**Val-Thr**

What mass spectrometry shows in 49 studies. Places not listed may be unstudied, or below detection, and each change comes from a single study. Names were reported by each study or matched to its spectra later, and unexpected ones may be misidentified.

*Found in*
feces (Homo sapiens): 5 studies
feces (Mus musculus): 5 studies
liver (Mus musculus): 4 studies
colon contents (Mus musculus): 3 studies
cecal contents (Mus musculus): 3 studies
longissimus dorsi muscle (Ovis aries): 2 studies
cultured cells (Aeromonas veronii): 1 study
cultured cells (Alexandrium pacificum): 1 study
feces (Andrias davidianus): 1 study
whole body (Anopheles coluzzii with Plasmodium falciparum): 1 study
fruiting body (Auricularia heimuer): 1 study
cultured cells (Bacillus siamensis): 1 study
pistil (Clematis): 1 study
larva (Danio rerio): 1 study
cecal contents (Gallus gallus): 1 study
cultured cells (Hannaella zeae): 1 study
HK-2 cells (Homo sapiens): 1 study
diabetic foot ulcer (Homo sapiens with Staphylococcus aureus): 1 study
heart (Mus musculus): 1 study
tumor-associated macrophages (Mus musculus): 1 study
heart left ventricle (Mus musculus): 1 study
hepatocellular carcinoma (Mus musculus): 1 study
colonic contents (Mus musculus): 1 study
longissimus dorsi muscle (Oryctolagus cuniculus): 1 study
gill (Penaeus vannamei): 1 study
feces (Rattus norvegicus): 1 study
feces (Rhinolophus ferrumequinum): 1 study
intestinal contents (Siniperca chuatsi): 1 study
feces (Trachemys scripta elegans): 1 study
anther (Triticum aestivum with Fusarium graminearum): 1 study

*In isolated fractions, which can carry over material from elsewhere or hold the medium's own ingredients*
cell suspension culture, soluble fraction (Arabidopsis thaliana): 1 study
cultured cells, culture medium (Lacticaseibacillus rhamnosus): 1 study
cultured cells, culture medium (Limosilactobacillus fermentum): 1 study

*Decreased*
6400 µmol/L uric acid (48 h) vs plain MRS medium [conditioned MRS culture medium of Limosilactobacillus fermentum strain M5e grown anaerobically]: 3.5-fold (n=3)
high-fat high-sucrose diet vs low-fat low-sucrose diet [liver of C57BL/6 mice]: 1.7-fold (n=8)